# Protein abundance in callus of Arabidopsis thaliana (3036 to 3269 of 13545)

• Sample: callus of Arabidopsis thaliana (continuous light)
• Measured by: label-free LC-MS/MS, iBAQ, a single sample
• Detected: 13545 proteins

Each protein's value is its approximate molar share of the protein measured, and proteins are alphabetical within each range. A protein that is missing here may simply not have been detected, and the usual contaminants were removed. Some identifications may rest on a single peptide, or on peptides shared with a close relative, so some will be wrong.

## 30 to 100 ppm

| Gene name | Accession | Name |
| --- | --- | --- |
| AAAS | Q8GWR1 | Aladin |
| ACA11 | Q9M2L4 | Putative calcium-transporting ATPase 11, plasma membrane-type |
| ACA2 | O81108 | Calcium-transporting ATPase 2, plasma membrane-type |
| ADT2 | Q9SSE7 | Arogenate dehydratase/prephenate dehydratase 2, chloroplastic |
| AE7 | Q9C9G6 | Protein AE7 |
| AGD9 | Q9FIQ0 | Probable ADP-ribosylation factor GTPase-activating protein AGD9 |
| AGO2 | Q9SHF3 | Protein argonaute 2 |
| AHA2 | P19456 | ATPase 2, plasma membrane-type |
| AHP2 | Q9ZNV8 | Histidine-containing phosphotransfer protein 2 |
| AKR2A | Q9SAR5 | Ankyrin repeat domain-containing protein 2A |
| ARGAH1 | P46637 | Arginase 1, mitochondrial |
| ARO2 | AT5G66200 |  |
| ARP2 | P22738 | Large ribosomal subunit protein uL3y |
| At1g01730 | AT1G01730 | T1N6.14 protein |
| At1g02335 | Q9FZ27 | Germin-like protein subfamily 2 member 2 |
| At1g02370 | Q9FZ24 | Pentatricopeptide repeat-containing protein At1g02370, mitochondrial |
| At1g10510 | AT1G10510 | Emb2004 |
| At1g10990 | AT1G10990 | At1g10990 |
| At1g14620 | AT1G14620 | Large ribosomal subunit protein mL46 |
| At1g18720 | AT1G18720 | At1g18720/F6A14_17 |
| At1g19530 | AT1G19530 | DNA polymerase epsilon catalytic subunit A |
| At1g21770 | AT1G21770 | Acyl-CoA N-acyltransferases (NAT) superfamily protein |
| At1g22200 | AT1G22200 | Endoplasmic reticulum vesicle transporter protein |
| At1g25375 | AT1G25375 | Metallo-hydrolase/oxidoreductase superfamily protein |
| At1g27190 | O04567 | Probable inactive receptor kinase At1g27190 |
| At1g31850 | Q9C6S7 | Probable methyltransferase PMT20 |
| At1g44820 | AT1G44820 | At1g44820 |
| At1g53645 | AT1G53645 | Uncharacterized protein At1g53645 |
| At1g55090 | Q9C723 | Glutamine-dependent NAD(+) synthetase |
| At1g55840 | AT1G55840 | At1g55840/F14J16_2 |
| At1g56700 | AT1G56700 | Peptidase C15, pyroglutamyl peptidase I-like protein |
| At1g59710 | AT1G59710 | Actin cross-linking protein (DUF569) |
| At1g65220 | AT1G65220 | W2 domain-containing protein |
| At1g66530 | Q9C713 | Arginine--tRNA ligase, cytoplasmic |
| At1g78040 | AT1G78040 | Pollen Ole e 1 allergen and extensin family protein |
| At2g01190 | AT2G01190 | AT2G01190 protein |
| At2g01600 | Q8LBH2 | Putative clathrin assembly protein At2g01600 |
| AT2G04280 | AT2G04280 |  |
| At2g20560 | AT2G20560 | J domain-containing protein |
| At2g23930 | O82221 | Probable small nuclear ribonucleoprotein G |
| At2g25430 | Q8LF20 | Putative clathrin assembly protein At2g25430 |
| At2g26730 | O48788 | Probable inactive receptor kinase At2g26730 |
| At2g36835 | AT2G36835 | (thale cress) hypothetical protein |
| At2g38710 | Q9ZVJ2 | Uncharacterized protein At2g38710 |
| At2g44310 | AT2G44310 | (thale cress) hypothetical protein |
| At3g01800 | AT3G01800 | Ribosome-recycling factor, chloroplastic |
| At3g04830 | AT3G04830 | ER membrane protein complex subunit 2 |
| At3g05280 | AT3G05280 | Protein YIP |
| At3g06530 | Q9C8Z4 | Uncharacterized protein At3g06530 |
| AT3G08600 | AT3G08600 |  |
| At3g09100 | AT3G09100 | mRNA guanylyltransferase |
| At3g09350 | AT3G09350 | Fes1A |
| At3g10250 | AT3G10250 | Histidine-tRNA ligase |
| At3g10530 | AT3G10530 | BING4 C-terminal domain-containing protein |
| At3g12010 | AT3G12010 | C18orf8 |
| At3g15290 | AT3G15290 | (thale cress) hypothetical protein |
| At3g16190 | Q93Z51 | Probable inactive nicotinamidase At3g16190 |
| At3g18240 | AT3G18240 | Small ribosomal subunit protein mS35 mitochondrial conserved domain-containing protein |
| At3g19240 | AT3G19240 | Dem protein |
| At3g22980 | AT3G22980 | Elongation factor-like 1 |
| At3g28720 | AT3G28720 | (thale cress) hypothetical protein |
| At3g49601 | AT3G49601 | Pre-mRNA-splicing factor |
| AT3G58110 | AT3G58110 |  |
| At3g60415 | AT3G60415 | Phosphoglycerate mutase family protein |
| At3g62810 | AT3G62810 | (thale cress) hypothetical protein |
| At4g03020 | AT4G03020 | Transducin family protein |
| At4g26550 | AT4G26550 | Vesicle transport protein |
| At4g28450 | AT4G28450 | DDB1- and CUL4-associated factor 13 |
| At4g30310 | AT4G30310 | FGGY carbohydrate kinase domain-containing protein |
| At4g38930 | AT4G38930 | Ubiquitin fusion degradation UFD1 family protein |
| At4g39820 | AT4G39820 | Uncharacterized protein At4g39820 |
| At4g39880 | AT4G39880 | Large ribosomal subunit protein uL23m |
| At5g01390 | AT5G01390 | J domain-containing protein |
| AT5G03880 | AT5G03880 |  |
| AT5G11720 | AT5G11720 |  |
| At5g14450 | Q9LY84 | GDSL esterase/lipase At5g14450 |
| At5g20660 | AT5G20660 | Zn-dependent exopeptidases superfamily protein |
| At5g24490 | AT5G24490 | 30S ribosomal protein |
| At5g42850 | Q9FMN4 | Thioredoxin-like protein Clot |
| At5g49930 | AT5G49930 | Uncharacterized protein At5g49930 |
| At5g57460 | AT5G57460 | AT5G57460 protein |
| At5g57950 | AT5G57950 | PDZ domain-containing protein |
| At5g58100 | AT5G58100 | Transmembrane protein |
| At5g58640 | AT5G58640 | (thale cress) hypothetical protein |
| At5g60530 | AT5G60530 | Late embryogenesis abundant (LEA) protein-like protein |
| At5g61240 | AT5G61240 | Cf-5 disease resistance protein-like |
| At5g64160 | AT5G64160 | (thale cress) hypothetical protein |
| At5g64816 | Q8L8Q8 | Uncharacterized protein At5g64816 |
| ATEXO70D2 | AT1G54090 |  |
| ATG8A | Q8LEM4 | Autophagy-related protein 8a |
| ATO | Q9FG01 | Splicing factor SF3a60 homolog |
| ATP6-2 | P92547 | ATP synthase subunit a-2 |
| ATS3A | Q681K2 | Embryo-specific protein ATS3A |
| ATTI1 | Q42328 | Defensin-like protein 195 |
| AVPL1 | Q56ZN6 | Pyrophosphate-energized membrane proton pump 2 |
| BCAT6 | Q9LPM9 | Branched-chain-amino-acid aminotransferase 6 |
| BHLH129 | Q9ZW81 | Transcription factor bHLH129 |
| BOLA2 | Q9FIC3 | Protein BOLA2 |
| BRO1 | F4HXZ1 | Vacuolar-sorting protein BRO1 |
| CAMTA3 | Q8GSA7 | Calmodulin-binding transcription activator 3 |
| CAR8 | O49303 | Protein C2-DOMAIN ABA-RELATED 8 |
| CBP60C | C0SV51 | Calmodulin-binding protein 60 C |
| CBSCBSPB3 | Q9LF97 | CBS domain-containing protein CBSCBSPB3 |
| CCS | Q9LD47 | Copper chaperone for superoxide dismutase, chloroplastic/cytosolic |
| CDA1 | O65896 | Cytidine deaminase 1 |
| CDI | Q9XIP8 | Protein CDI |
| CHMP1B | Q9SSM4 | ESCRT-related protein CHMP1B |
| CHY1 | Q9LKJ1 | 3-hydroxyisobutyryl-CoA hydrolase 1 |
| COIL | Q8RWK8 | Coilin |
| CPEFG | Q9SI75 | Elongation factor G, chloroplastic |
| CRRSP38 | Q9LRJ9 | Cysteine-rich repeat secretory protein 38 |
| DCAF1 | Q9M086 | DDB1- and CUL4-associated factor homolog 1 |
| DMP1 | Q9LVF4 | Protein DMP1 |
| ECT4 | A0A1P8AS03 | YTH domain-containing protein ECT4 |
| EIF4B1 | Q9LIN5 | Eukaryotic translation initiation factor 4B1 |
| ELF9 | AT5G16260 |  |
| ELP4 | Q9C778 | Elongator complex protein 4 |
| ETFQO | O22854 | Electron transfer flavoprotein-ubiquinone oxidoreductase, mitochondrial |
| EXLB1 | O23547 | Expansin-like B1 |
| EXPA15 | O80622 | Expansin-A15 |
| FAB2 | O22832 | Stearoyl-[acyl-carrier-protein] 9-desaturase 7, chloroplastic |
| FATA | Q42561 | Oleoyl-acyl carrier protein thioesterase 1, chloroplastic |
| FYPP1 | Q9SX52 | Phytochrome-associated serine/threonine-protein phosphatase 1 |
| GLU1 | Q9ZNZ7 | Ferredoxin-dependent glutamate synthase 1, chloroplastic/mitochondrial |
| GPAT4 | Q9LMM0 | Glycerol-3-phosphate 2-O-acyltransferase 4 |
| HEMB1 | Q9SFH9 | Delta-aminolevulinic acid dehydratase 1, chloroplastic |
| HEMC | Q43316 | Porphobilinogen deaminase, chloroplastic |
| HSP70-16 | Q9SAB1 | Heat shock 70 kDa protein 16 |
| HSP70-7 | Q9LTX9 | Heat shock 70 kDa protein 7, chloroplastic |
| ICDH | Q9SLK0 | Peroxisomal isocitrate dehydrogenase [NADP] |
| ICP55 | F4HZG9 | Intermediate cleaving peptidase 55, mitochondrial |
| IMP1B | Q84VZ6 | Mitochondrial ATP-independent inner membrane protease subunit 2 |
| IMP4 | AT1G63780 |  |
| IQD31 | Q8L4D8 | Protein IQ-DOMAIN 31 |
| KIN14B | Q9FKP4 | Kinesin-like protein KIN-14B |
| KLCR1 | O81629 | Protein KINESIN LIGHT CHAIN-RELATED 1 |
| LARP1A | Q940X9 | La-related protein 1A |
| LARP6B | O80567 | La-related protein 6B |
| LCMT1 | Q8VY08 | Leucine carboxyl methyltransferase 1 homolog |
| LCR25 | P82739 | Defensin-like protein 159 |
| LGALDH | O81884 | L-galactose dehydrogenase |
| LPXC5 | AT1G25210 |  |
| LYSA1 | Q949X7 | Diaminopimelate decarboxylase 1, chloroplastic |
| MAEA | Q9M2V9 | Protein MAEA homolog |
| MCM7 | P43299 | DNA replication licensing factor MCM7 |
| MIND1 | Q9MBA2 | Septum site-determining protein minD homolog, chloroplastic |
| MKK5 | Q8RXG3 | Mitogen-activated protein kinase kinase 5 |
| MSRA1 | Q9FKF7 | Peptide methionine sulfoxide reductase A1 |
| NAC052 | Q9SQY0 | NAC domain containing protein 52 |
| NAPRT2 | Q84WV8 | Nicotinate phosphoribosyltransferase 2 |
| NDPK2 | O64903 | Nucleoside diphosphate kinase II, chloroplastic |
| NFS2 | Q93WX6 | Cysteine desulfurase 1, chloroplastic |
| NTL9 | F4JN35 | Protein NTM1-like 9 |
| NUP160 | Q9C811 | Nuclear pore complex protein NUP160 |
| NUP50B | Q9LW88 | Nuclear pore complex protein NUP50B |
| OMTF3 | AT3G61990 |  |
| ORP3B | Q9SR33 | Oxysterol-binding protein-related protein 3B |
| OS9 | Q8GWH3 | Protein OS-9 homolog |
| P4H1 | Q9ZW86 | Prolyl 4-hydroxylase 1 |
| P4H10 | F4JZ24 | Probable prolyl 4-hydroxylase 10 |
| PBB2 | Q7DLS1 | Proteasome subunit beta type-7-B |
| PCR2 | Q9LQU4 | Protein PLANT CADMIUM RESISTANCE 2 |
| PDF1 | Q9S728 | Protodermal factor 1 |
| PDLP3 | O22784 | Plasmodesmata-located protein 3 |
| PER19 | O22959 | Peroxidase 19 |
| PFD5 | P57742 | Prefoldin subunit 5 |
| PGLP2 | Q8GWU0 | Phosphoglycolate phosphatase 2 |
| PH1 | Q9ST43 | Pleckstrin homology domain-containing protein 1 |
| PIP | P93732 | Proline iminopeptidase |
| PKL | Q9S775 | CHD3-type chromatin-remodeling factor PICKLE |
| PME1 | Q43867 | Pectinesterase 1 |
| PP2AB2 | Q39247 | Serine/threonine protein phosphatase 2A 55 kDa regulatory subunit B beta isoform |
| PPC3-1.2 | Q9SIU8 | Probable protein phosphatase 2C 20 |
| PPC4-2 | O81716 | Probable protein phosphatase 2C 21 |
| PPRD2 | Q9SI62 | Polyprenal reductase 2 |
| PRA1A1 | Q9LZM7 | PRA1 family protein A1 |
| PRA1D | P93829 | PRA1 family protein D |
| PUX10 | Q9M0N1 | Plant UBX domain-containing protein 10 |
| PUX7 | Q94JZ8 | Plant UBX domain-containing protein 7 |
| PUX8 | F4JPR7 | Plant UBX domain-containing protein 8 |
| RABA1B | Q39222 | Ras-related protein RABA1b |
| RABG3E | Q9XI98 | Ras-related protein RABG3e |
| RAP74 | Q9SU25 | Transcription initiation factor IIF subunit alpha |
| RFC3 | Q8VXX4 | Replication factor C subunit 3 |
| RGTA1 | Q8VYB7 | Geranylgeranyl transferase type-2 subunit alpha 1 |
| RH24 | O22907 | DEAD-box ATP-dependent RNA helicase 24 |
| RH28 | Q9ZRZ8 | DEAD-box ATP-dependent RNA helicase 28 |
| RH42 | Q8H0U8 | DEAD-box ATP-dependent RNA helicase 42 |
| RNJ | Q84W56 | Ribonuclease J |
| RNS2 | P42814 | Ribonuclease 2 |
| RPA1A | Q9SKI4 | Replication protein A 70 kDa DNA-binding subunit A |
| RPL13AD | Q9FKC0 | Large ribosomal subunit protein uL13w |
| RPN8B | Q9C774 | 26S proteasome non-ATPase regulatory subunit 7 homolog B |
| RPS12 | P92532 | Small ribosomal subunit protein uS12m |
| RRP5 | F4J8K6 | rRNA biogenesis protein RRP5 |
| SAE2 | Q9SJT1 | SUMO-activating enzyme subunit 2 |
| SAG101 | Q4F883 | Senescence-associated carboxylesterase 101 |
| SAL3 | Q8GY63 | Probable 3'(2'),5'-bisphosphate nucleotidase 3 |
| SBE2.1 | O23647 | 1,4-alpha-glucan-branching enzyme 2-1, chloroplastic/amyloplastic |
| SCE1 | Q42551 | SUMO-conjugating enzyme SCE1 |
| SDH7A | Q9C5E8 | Succinate dehydrogenase subunit 7A, mitochondrial |
| SDR2b | Q9ZUH5 | Short-chain dehydrogenase/reductase 2b |
| SEU | Q8W234 | Transcriptional corepressor SEUSS |
| SH3P1 | Q9C865 | SH3 domain-containing protein 1 |
| SPP3B | Q93XN8 | Probable sucrose-phosphatase 3b |
| SRG1 | Q39224 | Protein SRG1 |
| SWO1 | F4JP43 | Protein SWOLLEN 1 |
| SYP22 | P93654 | Syntaxin-22 |
| SYP71 | Q9SF29 | Syntaxin-71 |
| TFIIB1 | P48512 | Transcription initiation factor IIB-1 |
| TGH | Q8GXN9 | G patch domain-containing protein TGH |
| TIM14-1 | Q8RV04 | Mitochondrial import inner membrane translocase subunit TIM14-1 |
| TIM22-2 | Q94EH2 | Chloroplastic import inner membrane translocase subunit TIM22-2 |
| TMK4 | Q9LK43 | Receptor-like kinase TMK4 |
| TOC132 | Q9SLF3 | Translocase of chloroplast 132, chloroplastic |
| TOL1 | Q9LFL3 | TOM1-like protein 1 |
| TOPP8 | O82734 | Serine/threonine-protein phosphatase PP1 isozyme 8 |
| TOZ | Q9LFE2 | Protein TORMOZ EMBRYO DEFECTIVE |
| TPS5 | O23617 | Alpha,alpha-trehalose-phosphate synthase [UDP-forming] 5 |
| TRM9 | Q94A09 | tRNA (carboxymethyluridine(34)-5-O)-methyltransferase |
| UBC1 | P25865 | Ubiquitin-conjugating enzyme E2 1 |
| UBP1A | Q9SYG4 | Oligouridylate-binding protein 1A |
| UGE3 | Q8LDN8 | Bifunctional UDP-glucose 4-epimerase and UDP-xylose 4-epimerase 3 |
| UGLYAH | Q8GXV5 | (S)-ureidoglycine aminohydrolase |
| UGT71B1 | Q9LSY9 | UDP-glycosyltransferase 71B1 |
| UGT74F2 | O22822 | UDP-glycosyltransferase 74F2 |
| UMK2 | Q6NMK6 | Probable UMP-CMP kinase 2 |
| USP | Q9C5I1 | UDP-sugar pyrophosphorylase |
| VAMP714 | Q9FMR5 | Vesicle-associated membrane protein 714 |
| VCL1 | Q93VQ0 | Protein VACUOLELESS1 |
| VLN3 | O81645 | Villin-3 |
| VPS53 | Q0WQF4 | Vacuolar protein sorting-associated protein 53 A |
| VTE3 | Q9LY74 | 2-methyl-6-phytyl-1,4-hydroquinone methyltransferase, chloroplastic |
| ZFWD2 | Q9FNZ1 | Zinc finger CCCH domain-containing protein 63 |